== Oxylipins and fatty acids in bronchoalveolar lavage fluid of mock-infected C57BL/6 mice ==

Bronchoalveolar lavage fluid was collected from C57BL/6 mice given PBS in place of influenza virus and sampled 11 days later. These mice serve as the uninfected baseline in a study of lipid mediators during influenza infection. A targeted panel of about 140 eicosanoids and related oxidized fatty acids was quantified against deuterated internal standards.

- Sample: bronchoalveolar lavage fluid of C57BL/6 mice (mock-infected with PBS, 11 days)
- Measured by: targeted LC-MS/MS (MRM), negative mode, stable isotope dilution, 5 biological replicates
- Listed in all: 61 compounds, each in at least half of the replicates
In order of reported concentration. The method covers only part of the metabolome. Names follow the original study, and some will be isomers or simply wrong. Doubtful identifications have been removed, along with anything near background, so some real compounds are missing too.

Metabolite,Detected in
Arachidonic acid,5/5
9-OxoODE,5/5
19-HETE,5/5
Adrenic acid,5/5
16(17)-EpDPE,5/5
9-HODE,5/5
"9,10-DiHOME",5/5
13-HODE,5/5
"12,13-EpOME",5/5
"12,13-DiHOME",5/5
"13,14-Dihydro-15-keto-PGD2",5/5
12-HETE,5/5
14-HDoHE,5/5
Prostaglandin F1alpha,5/5
13-HOTrE,5/5
17-HDoHE,5/5
13-OxoODE,5/5
6-keto-Prostaglandin F1alpha,5/5
"9,10-EpOME",5/5
11-HETE,5/5
Prostaglandin E2,5/5
"13,14-Dihydro-15-keto-PGE2",5/5
"19,20-DiHDPA",5/5
9-HOTrE,5/5
"14,15-EET",5/5
15-HETE,5/5
12-HEPE,5/5
LTE4,5/5
15-HEPE,5/5
12-HHTrE,5/5
20-Hydroxy-LTB4,5/5
15-Keto-prostaglandin E2,5/5
PGD2,5/5
Prostaglandin E1,5/5
13-HDoHE,5/5
LTC4,3/5
16-HDoHE,5/5
4-HDoHE,5/5
19(20)-EpDPE,5/5
"8,9-EET",5/5
15-HETrE,5/5
7-HDoHE,5/5
"14,15-DiHETrE",5/5
8-HETE,5/5
5-HETE,5/5
Prostaglandin A2,5/5
10-HDoHE,5/5
"11,12-EET",5/5
"11,12-DiHETrE",5/5
20-HDoHE,3/5
5-oxoETE,5/5
"8,9-DiHETrE",5/5
8-HDoHE,3/5
LTB4,5/5
Prostaglandin J2,5/5
5-HEPE,5/5
18-HEPE,5/5
11-HDoHE,5/5
6-trans-12-epi-Leukotriene B4,3/5
18-HETE,3/5
"5,6-DHET",4/5